## Polar metabolites of mouse bone marrow-derived macrophages after IFN-γ priming, LPS or both (positive mode)

Mouse bone marrow-derived macrophages were left unstimulated, primed overnight with IFN-γ, stimulated with LPS for 6 h, or given both in sequence. These pro-inflammatory stimuli induce inducible nitric oxide synthase (iNOS), which converts arginine to nitric oxide and citrulline. Extracts were profiled by HILIC LC-MS in positive ion mode.

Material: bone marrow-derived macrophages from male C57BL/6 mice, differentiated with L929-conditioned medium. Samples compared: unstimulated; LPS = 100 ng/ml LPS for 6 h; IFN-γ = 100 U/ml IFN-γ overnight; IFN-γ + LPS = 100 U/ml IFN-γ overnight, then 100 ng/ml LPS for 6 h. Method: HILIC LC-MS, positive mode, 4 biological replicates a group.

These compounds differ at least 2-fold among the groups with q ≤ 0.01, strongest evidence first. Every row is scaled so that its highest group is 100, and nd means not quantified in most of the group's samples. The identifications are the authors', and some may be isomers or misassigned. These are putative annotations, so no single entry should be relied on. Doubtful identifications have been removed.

| molecule | unstimulated | LPS | IFN-γ | IFN-γ + LPS |
| --- | --- | --- | --- | --- |
| Citrulline | 13 | 21 | 25 | 100 |
| Deoxyadenosine | 100 | 99 | 10 | 22 |
| Hypoxanthine | 100 | 52 | 15 | 17 |
| Guanidoacetic acid | 18 | 22 | 68 | 100 |
| CAR 3:0 | 31 | 83 | 85 | 100 |
| Guanine | 34 | 19 | 100 | 31 |
| NADH | 30 | 64 | 51 | 100 |
| CAR 4:0 | 32 | 53 | 48 | 100 |
| S-Adenosylmethionine | 22 | 50 | 49 | 100 |
| Hypotaurine | 36 | 64 | 100 | 100 |
| Deoxycytidine | 100 | 64 | 28 | 25 |
| CAR 18:2 | 34 | 100 | 60 | 48 |
| Carnitine | 40 | 51 | 100 | 99 |
| NAD+ | 39 | 48 | 89 | 100 |
| CAR 16:1 | 44 | 100 | 64 | 53 |
| CAR 16:0 | 100 | 99 | 77 | 42 |
| CAR 18:0 | 100 | 94 | 70 | 47 |

Citrulline is highest after combined IFN-γ and LPS, as expected from iNOS activity. Deoxyadenosine, hypoxanthine and deoxycytidine are highest in cells not exposed to IFN-γ. Long-chain acylcarnitines (CAR 16:0, 18:0) are lowest in the combined treatment, while short-chain CAR 3:0 and CAR 4:0 and S-adenosylmethionine peak there.